Gly-Thr

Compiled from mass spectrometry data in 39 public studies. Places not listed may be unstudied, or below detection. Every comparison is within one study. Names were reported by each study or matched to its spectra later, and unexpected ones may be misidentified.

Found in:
• feces (Homo sapiens); 6 studies
• feces (Mus musculus); 3 studies
• intestinal contents (Larimichthys crocea); 2 studies
• liver (Mus musculus); 2 studies
• feces (Rattus norvegicus); 2 studies
• intestinal contents (Acrossocheilus fasciatus); 1 study
• salivary gland (Aedes aegypti); 1 study
• whole body (Anopheles coluzzii with Plasmodium falciparum); 1 study
• midgut (Bombyx mori); 1 study
• whole larva (Bombyx mori); 1 study
• hindgut (Cyprinus carpio); 1 study
• hindgut (Cyprinus carpio with Aeromonas hydrophila); 1 study
• cecal contents (Gallus gallus); 1 study
• jejunal contents (Gallus gallus); 1 study
• leaf (Glycine max); 1 study
• root (Glycine max); 1 study
• seed (Glycine max); 1 study
• stem (Glycine max); 1 study
• cultured cells (Hannaella zeae); 1 study
• HEK293 cells (Homo sapiens); 1 study
• cecal contents (Mus musculus); 1 study
• heart left ventricle (Mus musculus); 1 study
• blood serum (Mus musculus); 1 study
• colon contents (Mus musculus); 1 study
• hepatocellular carcinoma (Mus musculus); 1 study
• 4T1 tumor (Mus musculus); 1 study
• intestine (Mus musculus); 1 study
• intestinal contents (Mus musculus); 1 study
• intestinal contents (Mus musculus with Escherichia coli); 1 study
• cultured cells (Proteus mirabilis); 1 study
• intestinal contents (Siniperca chuatsi); 1 study

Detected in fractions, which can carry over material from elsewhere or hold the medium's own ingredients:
• cell suspension culture, soluble fraction (Arabidopsis thaliana); 1 study
• cultured cells, culture medium (Enterococcus faecium); 1 study
• cultured cells, extracellular vesicles (Shewanella oneidensis); 1 study

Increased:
• modified 30% cellulose fiber diet vs regular diet, in liver of young male C57BL/6J mice: 1.7-fold (n=5)

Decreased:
• myocardial ischemia-reperfusion (infarct border zone) vs sham, in left ventricular myocardium of male C57BL/6J mice: 3.2-fold (n=8)